Glutamic acid (entries 1 to 247 of 988)

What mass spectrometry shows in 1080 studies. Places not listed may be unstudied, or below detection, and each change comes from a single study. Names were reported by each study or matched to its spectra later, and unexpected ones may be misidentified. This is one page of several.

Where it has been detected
blood serum (Homo sapiens); 51 studies
feces (Mus musculus); 51 studies
blood plasma (Homo sapiens); 48 studies
feces (Homo sapiens); 45 studies
blood serum (Mus musculus); 44 studies
liver (Mus musculus); 36 studies
blood plasma (Mus musculus); 17 studies
cecal contents (Mus musculus); 15 studies
colon contents (Mus musculus); 13 studies
blood serum (Rattus norvegicus); 13 studies
urine (Homo sapiens); 12 studies
leaf (Arabidopsis thaliana); 10 studies
brain (Mus musculus); 10 studies
rumen fluid (Bos taurus); 9 studies
blood (Homo sapiens); 8 studies
heart (Mus musculus); 8 studies
cultured cells (Saccharomyces cerevisiae); 8 studies
cultured cells (Staphylococcus aureus); 8 studies
saliva (Homo sapiens); 7 studies
blood serum (Bos taurus); 6 studies
milk (Bos taurus); 6 studies
cultured cells (Escherichia coli); 6 studies
RAW264.7 cells (Mus musculus); 6 studies
hippocampus (Mus musculus); 6 studies
colon (Mus musculus); 6 studies
feces (Rattus norvegicus); 6 studies
liver (Rattus norvegicus); 6 studies
cecal contents (Gallus gallus); 5 studies
bone marrow-derived macrophages (Mus musculus); 5 studies
cecal contents (Rattus norvegicus); 5 studies
cultured cells (Salmonella enterica); 5 studies
root (Arabidopsis thaliana); 4 studies
blood plasma (Bos taurus); 4 studies
cultured cells (Chlamydomonas reinhardtii); 4 studies
head (Drosophila melanogaster); 4 studies
intestinal contents (Mus musculus); 4 studies
kidney (Mus musculus); 4 studies
blood plasma (Rattus norvegicus); 4 studies
blood serum (Sus scrofa); 4 studies
feces (Sus scrofa); 4 studies
leaf (Arabidopsis thaliana with Pseudomonas syringae); 3 studies
mycelium (Aspergillus fumigatus); 3 studies
leaf (Camellia sinensis); 3 studies
needle (Cryptomeria fortunei); 3 studies
larva (Danio rerio); 3 studies
cervicovaginal fluid (Homo sapiens); 3 studies
HEK293 cells (Homo sapiens); 3 studies
HepG2 cells (Homo sapiens); 3 studies
breast milk (Homo sapiens); 3 studies
red blood cells (Homo sapiens); 3 studies
cultured cells (Klebsiella pneumoniae); 3 studies
cerebral cortex (Mus musculus); 3 studies
gastrocnemius muscle (Mus musculus); 3 studies
longissimus dorsi muscle (Ovis aries); 3 studies
blood serum (Ovis aries); 3 studies
cultured cells (Schizosaccharomyces pombe); 3 studies
leaf (Triticum aestivum); 3 studies
bloodstream form (Trypanosoma brucei); 3 studies
hindgut (Apis mellifera); 2 studies
shoot (Arabidopsis thaliana); 2 studies
cultured cells (Bacillus siamensis); 2 studies
rumen fluid (Bos grunniens); 2 studies
feces (Bos taurus); 2 studies
rectal contents (Bos taurus); 2 studies
cultured cells (Candida albicans); 2 studies
cultured cells (Candida glabrata); 2 studies
rumen fluid (Capra hircus); 2 studies
blood serum (Capra hircus); 2 studies
seed (Chenopodium quinoa); 2 studies
cultured cells (Chlorella sp.); 2 studies
intestinal contents (Cyprinus carpio); 2 studies
liver (Eleutheronema tetradactylum); 2 studies
hepatopancreas (Eriocheir sinensis); 2 studies
blood serum (Gallus gallus); 2 studies
root (Glycine max); 2 studies
colon (Homo sapiens); 2 studies
follicular fluid (Homo sapiens); 2 studies
nasal lavage fluid (Homo sapiens); 2 studies
seminal plasma (Homo sapiens); 2 studies
skin (Homo sapiens); 2 studies
U2OS cells (Homo sapiens); 2 studies
A549 cells (Homo sapiens); 2 studies
dried blood spot (Homo sapiens); 2 studies
AGS cells (Homo sapiens); 2 studies
HEK293T cells (Homo sapiens); 2 studies
synovial fluid (Homo sapiens); 2 studies
sputum (Homo sapiens); 2 studies
Jurkat cells (Homo sapiens); 2 studies
THP-1 cells (Homo sapiens); 2 studies
MDA-MB-231 cells (Homo sapiens); 2 studies
intestinal contents (Larimichthys crocea); 2 studies
promastigotes (Leishmania donovani); 2 studies
shoot (Lotus japonicus); 2 studies
blood plasma (Macaca mulatta with Plasmodium knowlesi); 2 studies
cultured cells (Microcystis aeruginosa); 2 studies
bone marrow-derived dendritic cells (Mus musculus); 2 studies
lung (Mus musculus); 2 studies
testis (Mus musculus); 2 studies
tumor-associated macrophages (Mus musculus); 2 studies
hepatocellular carcinoma (Mus musculus); 2 studies
skeletal muscle (Mus musculus); 2 studies
liver tumor (Mus musculus); 2 studies
quadriceps muscle (Mus musculus); 2 studies
embryonic fibroblasts (Mus musculus); 2 studies
liver (Oncorhynchus mykiss); 2 studies
grain (Oryza sativa); 2 studies
blood plasma (Ovis aries); 2 studies
rumen fluid (Ovis aries); 2 studies
cultured cells (Prochlorococcus marinus); 2 studies
cultured cells (Pseudomonas aeruginosa); 2 studies
esophagus (Rattus norvegicus); 2 studies
leaf (Solanum lycopersicum); 2 studies
fruit (Solanum lycopersicum); 2 studies
leaf (Solanum tuberosum); 2 studies
tuber (Solanum tuberosum); 2 studies
biofilm (Staphylococcus aureus); 2 studies
cultured cells (Streptococcus pneumoniae); 2 studies
heart (Sus scrofa); 2 studies
immature Sertoli cells (Sus scrofa); 2 studies
biceps femoris muscle (Sus scrofa); 2 studies
blood plasma (Sus scrofa); 2 studies
cultured cells (Synechococcus sp.); 2 studies
leaf (Vitis vinifera); 2 studies
forest soil (microbial community); 2 studies
seawater (microbial community); 2 studies
whey (Acetobacter fabarum with Lactococcus lactis with Bos taurus); 1 study
whey (Acetobacter ghanensis with Lactococcus lactis with Bos taurus); 1 study
cultured cells (Acidithiobacillus ferrooxidans); 1 study
cultured cells (Acinetobacter baumannii); 1 study
intestinal contents (Acrossocheilus fasciatus); 1 study
salivary gland (Aedes aegypti); 1 study
cultured cells (Aeromonas veronii); 1 study
leaf (Agave americana); 1 study
skin (Ahaetulla prasina); 1 study
cultured cells (Alexandrium pacificum); 1 study
leaf (Amaranthus caudatus); 1 study
seed (Amaranthus caudatus); 1 study
leaf (Amaranthus cruentus); 1 study
seed (Amaranthus cruentus); 1 study
leaf (Amaranthus hypochondriacus); 1 study
seed (Amaranthus hypochondriacus); 1 study
skin (Anas platyrhynchos); 1 study
feces (Andrias davidianus); 1 study
larva (Anisakis simplex); 1 study
embryo (Anopheles gambiae); 1 study
abdomen (Apis mellifera); 1 study
liver (Aquarana catesbeiana); 1 study
leaf (Arabidopsis lyrata); 1 study
leaf (Arabidopsis thaliana with Botrytis cinerea); 1 study
whole plant (Arabidopsis thaliana); 1 study
seedling (Arabidopsis thaliana); 1 study
cell suspension culture (Arabidopsis thaliana); 1 study
aerial parts (Arabidopsis thaliana); 1 study
root (Arachis hypogaea); 1 study
shoot (Arachis hypogaea); 1 study
leaf (Arrhenatherum elatius); 1 study
fine root (Arrhenatherum elatius); 1 study
conidia (Aspergillus nidulans); 1 study
polyp (Aurelia coerulea); 1 study
polyp (Aurelia coerulea with Bacillus paramycoides); 1 study
fruiting body (Auricularia heimuer); 1 study
cultured cells (Auxenochlorella pyrenoidosa); 1 study
grain (Avena sativa); 1 study
cultured cells (Bacteria); 1 study
taproot (Beta vulgaris); 1 study
brain (Bombus terrestris); 1 study
hemolymph (Bombus terrestris); 1 study
midgut (Bombyx mori); 1 study
whole organism (Bombyx mori); 1 study
Malpighian tubules (Bombyx mori); 1 study
whole larva (Bombyx mori); 1 study
lung (Bos grunniens); 1 study
liver (Bos grunniens); 1 study
milk (Bos grunniens); 1 study
jejunum (Bos grunniens); 1 study
jejunum (Bos grunniens with Escherichia coli); 1 study
jejunum (Bos grunniens with Escherichia coli with Pediococcus pentosaceus); 1 study
rumen epithelium (Bos taurus); 1 study
jejunal contents (Bos taurus); 1 study
colostrum (Bos taurus); 1 study
mammary epithelial cells (Bos taurus); 1 study
mammary gland (Bos taurus); 1 study
mesophyll cells (Brassica napus); 1 study
guard cells (Brassica napus); 1 study
shoot (Brassica napus); 1 study
leaf (Brassica oleracea with Xanthomonas campestris); 1 study
root (Brassica rapa); 1 study
cultured cells (Brevibacterium epidermidis); 1 study
leaf (Bromus erectus); 1 study
fine root (Bromus erectus); 1 study
milk (Bubalus bubalis); 1 study
whole organism (Caenorhabditis elegans); 1 study
young adult (Caenorhabditis elegans); 1 study
copepodite (Calanus helgolandicus with Calanus finmarchicus); 1 study
tea infusion (Camellia sinensis); 1 study
milk (Camelus bactrianus); 1 study
biofilm (Candida albicans); 1 study
biofilm (Candida albicans with Staphylococcus aureus); 1 study
cultured cells (Candidatus Fonsibacter ubiquis); 1 study
blood plasma (Canis lupus familiaris); 1 study
ovary (Canis lupus familiaris); 1 study
blood serum (Canis lupus familiaris); 1 study
cerebrospinal fluid (Canis lupus familiaris); 1 study
inflorescence (Cannabis sativa); 1 study
semen (Capra hircus); 1 study
skeletal muscle (Capra hircus); 1 study
skin (Capra hircus); 1 study
rectal contents (Capra hircus); 1 study
milk (Capra hircus); 1 study
feces (Capra hircus); 1 study
ovary (Capra hircus); 1 study
uterus (Capra hircus); 1 study
feces (Cervus elaphus); 1 study
antler tip mesenchyme (Cervus nippon); 1 study
cultured cells (Chaetoceros affinis); 1 study
seed (Chenopodium album); 1 study
seed (Chenopodium formosanum); 1 study
leaf (Chimonobambusa quadrangularis); 1 study
cultured cells (Chlorella); 1 study
Vero cells (Chlorocebus aethiops); 1 study
cultured cells (Chromochloris zofingiensis); 1 study
fruit pith (Citrus reticulata); 1 study
pistil (Clematis); 1 study
visceral mass (Corbicula fluminea); 1 study
cultured cells (Corynebacterium glutamicum); 1 study
cultured cells (Coscinodiscus granii); 1 study
cultured cells (Coscinodiscus granii with Lagenisma coscinodisci); 1 study
cultured cells (Coscinodiscus radiatus); 1 study
cultured cells (Coscinodiscus radiatus with Marinobacter sp. CS1); 1 study
cultured cells (Coscinodiscus radiatus with Mameliella sp. CS4); 1 study
sperm (Crassostrea gigas); 1 study
oocytes (Crassostrea gigas); 1 study
CHO cells (Cricetulus griseus); 1 study
leaf (Cucumis sativus); 1 study
root (Cucurbita pepo); 1 study
hindgut (Cyprinus carpio); 1 study
hindgut (Cyprinus carpio with Aeromonas hydrophila); 1 study
mycelium (Cytospora chrysosperma); 1 study
xylem (Dalbergia odorifera); 1 study
larva (Danio rerio with Streptococcus pneumoniae); 1 study
intestine (Danio rerio); 1 study
mycelium (Diaporthe nobilis with Bacillus velezensis); 1 study
tuber (Dioscorea polystachya); 1 study
synthetic cloud water microcosm (Dioszegia hungarica with Pseudomonas syringae with Pseudomonas graminis with Rhodococcus qingshengii); 1 study
cultured cells (Ditylum sp.); 1 study
whole body (Drosophila melanogaster); 1 study
hemolymph (Drosophila melanogaster); 1 study